# Small molecules in human acute skin wound edge seven days after injury versus intact skin

Healthy volunteers over 60 received punch wounds on the lower leg, and the wound edge was biopsied seven days later. This was compared with intact skin from the same volunteers. By this time healing has moved into the proliferative phase, with new epidermis and granulation tissue forming, which are processes with high energy demand.

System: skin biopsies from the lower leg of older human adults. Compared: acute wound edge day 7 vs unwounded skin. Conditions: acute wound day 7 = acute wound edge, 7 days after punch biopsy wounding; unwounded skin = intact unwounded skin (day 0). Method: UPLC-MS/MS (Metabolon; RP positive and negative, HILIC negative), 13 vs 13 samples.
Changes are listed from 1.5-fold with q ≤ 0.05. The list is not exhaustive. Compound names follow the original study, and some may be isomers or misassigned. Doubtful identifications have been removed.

Of 607 compounds tested, 144 were higher and 95 lower in “acute wound day 7” than in “unwounded skin”.

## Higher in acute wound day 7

| molecule | fold | consistent replicates | q |
| --- | --- | --- | --- |
| DG 18:1_18:2 | 18-fold | 13/13 | 6e-08 |
| LacCer 18:1;O2/16:0 | 17-fold | 13/13 | 9e-13 |
| FA 12:1 | 13-fold | 13/13 | 2e-07 |
| Oleic acid or Vaccenic acid | 12-fold | 13/13 | 3e-09 |
| N1,N12-Diacetylspermine | 11-fold | 12/13 | 0.004 |
| Palmitoleic acid | 11-fold | 13/13 | 2e-08 |
| Gluconic acid | 11-fold | 13/13 | 2e-10 |
| FA 22:2 | 9.2-fold | 13/13 | 7e-13 |
| N-Oleoyl taurine | 9.1-fold | 13/13 | 2e-07 |
| FA 20:1 | 9-fold | 13/13 | 1e-11 |
| FA 18:3 | 8.9-fold | 13/13 | 5e-09 |
| Quinolinic acid | 8.7-fold | 13/13 | 3e-11 |
| Cer 18:0;O2/16:0 | 8.2-fold | 13/13 | 6e-11 |
| Heme | 8.2-fold | 13/13 | 4e-09 |
| CAR 14:1 (tentative) | 8.1-fold | 13/13 | 1e-09 |
| EPA | 7.7-fold | 13/13 | 1e-09 |
| Stearoyl ethanolamide | 7.5-fold | 12/13 | 1e-08 |
| Uracil | 6.7-fold | 13/13 | 2e-14 |
| FA 14:1 | 6.6-fold | 13/13 | 5e-08 |
| CAR 16:1 (tentative) | 6.3-fold | 13/13 | 8e-12 |
| CAR 18:1 | 6.3-fold | 13/13 | 7e-13 |
| DG 16:1_18:2 (tentative) | 6-fold | 13/13 | 8e-07 |
| beta-Citrylglutamic acid | 5.7-fold | 13/13 | 2e-08 |
| FA 14:2 (tentative) | 5.5-fold | 13/13 | 1e-08 |
| CDP-choline | 5.5-fold | 13/13 | 5e-09 |
| FA 22:1 | 5.5-fold | 13/13 | 1e-11 |
| FA 19:1 | 5.4-fold | 13/13 | 5e-09 |
| Palmitoylethanolamide | 5.3-fold | 12/13 | 2e-08 |
| 3-Hydroxydodecanoic acid | 5.2-fold | 13/13 | 5e-09 |
| CAR 12:1 | 5.1-fold | 13/13 | 8e-08 |
| 3'-AMP | 5-fold | 12/12 | 5e-06 |
| CAR 16:0 | 4.9-fold | 13/13 | 9e-12 |
| Mead acid | 4.9-fold | 12/13 | 2e-05 |
| Linoleic acid | 4.8-fold | 13/13 | 2e-07 |
| MG 16:1 (tentative) | 4.8-fold | 13/13 | 6e-05 |
| FA 22:5 | 4.8-fold | 13/13 | 8e-07 |
| CAR 6:0 | 4.8-fold | 13/13 | 6e-11 |
| DG 30:1 (tentative) | 4.3-fold | 13/13 | 9e-05 |
| AMP | 4.3-fold | 13/13 | 2e-09 |
| CAR 14:0 | 4.3-fold | 13/13 | 3e-10 |
| FA 20:3 | 4.2-fold | 13/13 | 5e-06 |
| Palmitoleoyl ethanolamide (tentative) | 4.2-fold | 12/12 | 5e-09 |
| 3-Hydroxydecanoic acid | 3.9-fold | 13/13 | 8e-08 |
| Oleoyl ethanolamide | 3.8-fold | 12/13 | 3e-05 |
| CAR 20:1 (tentative) | 3.7-fold | 13/13 | 0.0006 |
| CAR 12:0 | 3.7-fold | 13/13 | 2e-09 |
| CAR 10:0 | 3.6-fold | 12/13 | 3e-06 |
| Docosahexaenoic acid | 3.6-fold | 13/13 | 8e-07 |
| GMP | 3.4-fold | 13/13 | 1e-05 |
| MG 18:1 | 3.4-fold | 13/13 | 9e-07 |
| FA 17:1 | 3.3-fold | 13/13 | 8e-08 |
| CAR 20:2 (tentative) | 3.2-fold | 13/13 | 0.0002 |
| CAR 20:4 | 3.1-fold | 12/13 | 4e-06 |
| HexCer 18:1;O2/16:0 | 3.1-fold | 13/13 | 1e-09 |
| DG 18:2_18:2 (tentative) | 3-fold | 13/13 | 2e-05 |
| N-Stearoyltaurine | 3-fold | 13/13 | 6e-07 |
| 15-HETE | 2.9-fold | 12/13 | 0.008 |
| 1-Methylnicotinamide | 2.9-fold | 13/13 | 5e-09 |
| Galactonic acid | 2.9-fold | 4/4 | 0.0002 |
| Maltose | 2.9-fold | 12/13 | 6e-05 |
| Octadecenedioic acid | 2.8-fold | 12/13 | 0.003 |
| Arachidonic acid | 2.8-fold | 13/13 | 0.0001 |
| FA 16:2 | 2.8-fold | 13/13 | 4e-07 |
| Biliverdin | 2.7-fold | 12/13 | 0.001 |
| FA 16:3 | 2.6-fold | 13/13 | 0.0007 |
| CMP | 2.6-fold | 13/13 | 1e-09 |
| N-Acetylmethionine sulfoxide | 2.6-fold | 13/13 | 6e-08 |
| N-Acetyltaurine | 2.6-fold | 13/13 | 1e-05 |
| Nonadecanoic acid | 2.6-fold | 12/13 | 9e-06 |
| Orotic acid | 2.6-fold | 13/13 | 8e-08 |
| Glutathione | 2.6-fold | 13/13 | 4e-06 |
| N1-Acetylspermidine | 2.6-fold | 13/13 | 3e-06 |
| PE 16:0_16:0 (tentative) | 2.6-fold | 13/13 | 6e-06 |
| CAR 24:0 (tentative) | 2.5-fold | 13/13 | 0.0005 |
| Orotidine | 2.5-fold | 13/13 | 2e-08 |
| LPI 20:4 (tentative) | 2.4-fold | 13/13 | 4e-07 |
| CAR 17:0 (tentative) | 2.4-fold | 13/13 | 5e-07 |
| Cer 18:1;O2/16:0 | 2.4-fold | 13/13 | 5e-09 |
| UMP | 2.4-fold | 13/13 | 1e-07 |
| 3-Phosphoglyceric acid | 2.4-fold | 13/13 | 3e-05 |
| CAR 18:0 | 2.4-fold | 13/13 | 2e-05 |
| Phenyllactic acid | 2.3-fold | 11/11 | 0.0002 |
| 12-HETE | 2.3-fold | 11/13 | 0.006 |
| Cer 32:1;O2 (tentative) | 2.3-fold | 13/13 | 1e-07 |
| LPG 18:1 (tentative) | 2.2-fold | 13/13 | 1e-07 |
| 5'-Methylthioadenosine | 2.2-fold | 13/13 | 0.0001 |
| Spermidine | 2.1-fold | 13/13 | 2e-05 |
| Kynurenine | 2.1-fold | 13/13 | 3e-05 |
| Cys-Gly | 2.1-fold | 8/8 | 0.04 |
| Argininosuccinic acid | 2.1-fold | 11/13 | 0.0004 |
| Dihydroxyacetone phosphate | 2.1-fold | 12/13 | 2e-05 |
| Deoxyinosine | 2.1-fold | 12/13 | 2e-05 |
| CAR 18:2 (tentative) | 2-fold | 12/13 | 0.0001 |
| Gulonic acid (tentative) | 2-fold | 13/13 | 5e-07 |
| LPI 18:1 | 2-fold | 13/13 | 4e-06 |
| Kynurenic acid | 2-fold | 13/13 | 0.0004 |
| Oleoylcholine | 2-fold | 13/13 | 0.05 |
| CDP-ethanolamine | 2-fold | 13/13 | 5e-05 |
| Cysteinesulfinic acid | 2-fold | 13/13 | 0.0003 |
| CAR 4:0;OH | 2-fold | 13/13 | 0.002 |
| Methyl glucopyranoside | 2-fold | 11/13 | 0.002 |
| Palmitic acid | 1.9-fold | 13/13 | 1e-05 |
| LPI 18:2 (tentative) | 1.9-fold | 12/12 | 5e-05 |
| Malic acid | 1.9-fold | 13/13 | 9e-08 |
| 2-Hydroxyglutaric acid | 1.9-fold | 13/13 | 1e-07 |
| Putrescine | 1.9-fold | 13/13 | 3e-06 |
| CAR 8:0 | 1.9-fold | 13/13 | 1e-05 |
| 2-Oxoglutaric acid | 1.9-fold | 13/13 | 2e-05 |
| Fumaric acid | 1.8-fold | 13/13 | 3e-06 |
| N-Acetylglucosaminylasparagine | 1.8-fold | 13/13 | 8e-06 |
| MG 18:2 | 1.8-fold | 12/13 | 0.006 |
| Cer 18:1;O2/18:0 (tentative) | 1.8-fold | 13/13 | 0.003 |
| LPS 18:1 | 1.8-fold | 11/13 | 0.005 |
| Carnosine | 1.8-fold | 13/13 | 0.01 |
| Glutamic acid 5-methyl ester | 1.8-fold | 10/13 | 0.006 |
| Linoleoyl ethanolamide | 1.7-fold | 10/12 | 0.004 |
| Cystathionine | 1.7-fold | 13/13 | 0.0003 |
| gamma-Glu-Glu | 1.7-fold | 13/13 | 0.0006 |
| Sphingadienine | 1.7-fold | 12/13 | 0.004 |
| LPG 18:0 | 1.7-fold | 10/13 | 0.006 |
| MG 20:3 | 1.7-fold | 10/11 | 0.005 |
| 6-Phosphogluconic acid | 1.7-fold | 10/13 | 0.006 |
| PE 16:0_18:1 | 1.7-fold | 13/13 | 3e-06 |
| LPE P-18:0 (tentative) | 1.6-fold | 11/13 | 0.03 |
| Myristic acid | 1.6-fold | 13/13 | 0.0003 |
| Phosphoenolpyruvic acid | 1.6-fold | 13/13 | 0.002 |
| N-Acetylmethionine | 1.6-fold | 13/13 | 3e-05 |
| N-Acetylglutamic acid | 1.6-fold | 12/13 | 0.0003 |
| Methyl phosphate | 1.6-fold | 13/13 | 8e-07 |
| Cer 42:3;O2 (tentative) | 1.6-fold | 12/13 | 0.002 |
| 3-Hydroxy-3-methylglutaric acid | 1.6-fold | 13/13 | 0.0004 |
| Lactic acid | 1.6-fold | 12/13 | 0.0001 |
| LPS 18:2 (tentative) | 1.6-fold | 11/13 | 0.009 |
| LPE 18:0 (tentative) | 1.6-fold | 12/13 | 0.02 |
| Glucuronic acid | 1.6-fold | 13/13 | 0.0001 |
| Mannonic acid (tentative) | 1.6-fold | 12/13 | 0.002 |
| LPC 16:1 (tentative) | 1.6-fold | 12/13 | 0.03 |
| LPC 16:0 (tentative) | 1.5-fold | 12/13 | 0.0009 |
| LPE 16:0 | 1.5-fold | 12/13 | 0.002 |
| Succinylcarnitine | 1.5-fold | 11/13 | 0.02 |
| Val-Gln | 1.5-fold | 10/10 | 0.004 |
| N-Acetylneuraminic acid | 1.5-fold | 13/13 | 6e-05 |
| C-Glycosyltryptophan | 1.5-fold | 12/13 | 0.0002 |

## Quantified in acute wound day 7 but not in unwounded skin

| metabolite | replicates detected |
| --- | --- |
| IMP | 11/13 |

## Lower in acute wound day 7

| name | fold | consistent replicates | q |
| --- | --- | --- | --- |
| NMN | 8.3-fold | 13/13 | 5e-11 |
| gamma-Glu-His | 7.2-fold | 12/12 | 1e-11 |
| gamma-Glu-Gly | 6.5-fold | 12/12 | 2e-09 |
| gamma-Glu-Cit (tentative) | 5.9-fold | 10/10 | 2e-08 |
| gamma-Glu-Thr | 5.8-fold | 13/13 | 5e-10 |
| gamma-Glu-Val | 5-fold | 13/13 | 1e-10 |
| Trp-Gly | 4.8-fold | 7/7 | 1e-08 |
| gamma-Glu-Ala | 4.8-fold | 4/4 | 1e-05 |
| Deoxycytidine | 4.7-fold | 6/6 | 1e-08 |
| gamma-Glu-Ser | 4.7-fold | 13/13 | 1e-11 |
| Pro-Gly | 4.6-fold | 12/12 | 2e-05 |
| Cytidine | 4.5-fold | 13/13 | 6e-09 |
| gamma-Glu-Ile (tentative) | 4-fold | 11/11 | 1e-09 |
| Retinol | 3.5-fold | 13/13 | 5e-09 |
| Val-Gly | 3.5-fold | 12/12 | 8e-09 |
| 3-Amino-2-piperidone | 3.5-fold | 13/13 | 0.0001 |
| N-Palmitoylglycine | 3.5-fold | 13/13 | 2e-08 |
| Leu-Gly | 3.4-fold | 13/13 | 1e-07 |
| N-Stearoylserine (tentative) | 3.4-fold | 11/11 | 7e-09 |
| Cystine | 3.4-fold | 7/7 | 0.008 |
| S-Sulfocysteine | 3.3-fold | 12/12 | 0.003 |
| gamma-Glu-Tyr | 3.2-fold | 8/8 | 2e-08 |
| cis-Urocanic acid | 3.1-fold | 13/13 | 3e-06 |
| Gly-Val | 3.1-fold | 13/13 | 1e-07 |
| Serine | 2.9-fold | 13/13 | 9e-09 |
| 3-Hydroxybutyrylglycine | 2.8-fold | 12/12 | 4e-10 |
| Pyroglutamic acid | 2.8-fold | 13/13 | 4e-06 |
| Histamine | 2.7-fold | 13/13 | 4e-07 |
| Ile-Gly | 2.7-fold | 13/13 | 4e-08 |
| Nicotinamide riboside | 2.7-fold | 13/13 | 1e-05 |
| Cysteine-glutathione disulfide | 2.6-fold | 13/13 | 2e-08 |
| gamma-Glu-Leu | 2.6-fold | 13/13 | 2e-08 |
| Phe-Gly | 2.6-fold | 12/12 | 5e-07 |
| gamma-Glu-Phe | 2.6-fold | 11/11 | 2e-09 |
| Gly-Ile | 2.5-fold | 10/10 | 6e-06 |
| Ornithine | 2.5-fold | 13/13 | 3e-06 |
| Glucose | 2.5-fold | 13/13 | 8e-08 |
| gamma-Glu-Lys | 2.5-fold | 10/10 | 2e-08 |
| Suberic acid | 2.5-fold | 4/4 | 0.04 |
| gamma-Glu-Trp | 2.4-fold | 7/7 | 1e-07 |
| His-Ala | 2.4-fold | 6/6 | 7e-05 |
| N-Palmitoyl serine | 2.4-fold | 11/11 | 1e-06 |
| myo-Inositol | 2.4-fold | 13/13 | 4e-10 |
| Threonine | 2.3-fold | 13/13 | 7e-09 |
| Glycerol | 2.3-fold | 13/13 | 0.002 |
| Citrulline | 2.3-fold | 13/13 | 4e-06 |
| Glycine | 2.2-fold | 13/13 | 1e-08 |
| N-Oleoyl serine | 2.2-fold | 11/11 | 1e-05 |
| Histidine | 2.2-fold | 13/13 | 2e-08 |
| N-Acetylserine | 2.1-fold | 13/13 | 5e-08 |
| 1-Carboxyethylisoleucine | 2.1-fold | 12/12 | 0.003 |
| Urocanic acid | 2.1-fold | 13/13 | 9e-05 |
| Trimethylamine N-oxide | 2.1-fold | 12/13 | 0.02 |
| Tyr-Gly | 2.1-fold | 12/12 | 4e-07 |
| PC P-16:0/20:4 (tentative) | 2.1-fold | 13/13 | 8e-12 |
| Tryptophan | 2-fold | 13/13 | 5e-08 |
| 1-Carboxyethylvaline | 2-fold | 13/13 | 0.002 |
| gamma-Glu-Met | 2-fold | 8/8 | 0.0003 |
| 3-Ureidopropionic acid | 2-fold | 13/13 | 7e-06 |
| N-Monomethylarginine | 1.9-fold | 13/13 | 4e-05 |
| Gly-Leu | 1.8-fold | 10/11 | 0.0005 |
| 2-Hydroxyeicosanoic acid (tentative) | 1.8-fold | 13/13 | 1e-05 |
| 2',3'-Cyclic GMP | 1.8-fold | 12/13 | 0.0007 |
| Adenine | 1.8-fold | 13/13 | 0.001 |
| Carnitine | 1.8-fold | 13/13 | 1e-08 |
| Dehydrophytosphingosine (tentative) | 1.8-fold | 11/12 | 0.008 |
| Urea | 1.7-fold | 12/13 | 3e-06 |
| 7-Dehydrocholesterol | 1.7-fold | 12/12 | 0.0006 |
| Isoleucine | 1.7-fold | 13/13 | 2e-08 |
| Mannose | 1.7-fold | 2/2 | 0.02 |
| Aspartic acid | 1.7-fold | 13/13 | 1e-09 |
| Adenosine | 1.7-fold | 13/13 | 0.0002 |
| Valine | 1.7-fold | 13/13 | 2e-08 |
| Inosine | 1.7-fold | 13/13 | 5e-09 |
| Cytidine 2',3'-cyclic phosphate | 1.6-fold | 12/13 | 0.0002 |
| 2'-O-Methylcytidine | 1.6-fold | 11/11 | 0.0002 |
| 2-Hydroxystearic acid | 1.6-fold | 13/13 | 6e-05 |
| 2',3'-Cyclic UMP | 1.6-fold | 12/13 | 0.0001 |
| SPB 16:0;O2 (tentative) | 1.6-fold | 11/11 | 0.003 |
| SM 18:1;O2/16:0;O | 1.6-fold | 13/13 | 0.0001 |
| Ophthalmic acid | 1.6-fold | 13/13 | 0.0002 |
| Guanosine | 1.6-fold | 13/13 | 3e-06 |
| 2,3-Dihydroxybutyric acid | 1.6-fold | 11/13 | 0.002 |
| LPC 24:0 | 1.6-fold | 11/11 | 0.0001 |
| SM 31:1;O2 (tentative) | 1.6-fold | 13/13 | 0.0001 |
| 3,4-Dihydroxybutyric acid | 1.6-fold | 11/11 | 8e-05 |
| SM 35:1;O2 | 1.6-fold | 13/13 | 1e-05 |
| 5-Methyluridine | 1.5-fold | 13/13 | 4e-05 |
| 1-Methylxanthine | 1.5-fold | 8/10 | 0.03 |
| 7alpha-Hydroxy-3-oxo-4-cholestenoic acid | 1.5-fold | 9/10 | 0.0003 |
| Acetylglycine | 1.5-fold | 13/13 | 0.0002 |
| Uric acid | 1.5-fold | 13/13 | 0.0003 |
| Alanine | 1.5-fold | 13/13 | 3e-07 |
| N-Acetylcitrulline | 1.5-fold | 10/10 | 0.0007 |

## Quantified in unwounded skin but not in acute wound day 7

| compound | replicates detected |
| --- | --- |
| Bilirubin | 12/13 |

Many free fatty acids and long-chain acylcarnitines rise severalfold, for example oleoylcarnitine (CAR 18:1) 6.3-fold and palmitoylcarnitine (CAR 16:0) 4.9-fold, which is consistent with more fatty acid handling for beta-oxidation. The TCA intermediates malate, fumarate and 2-oxoglutarate and the glycolytic end product lactate are moderately higher, while glucose is lower. Most gamma-glutamyl amino acids and the urocanic acids fall.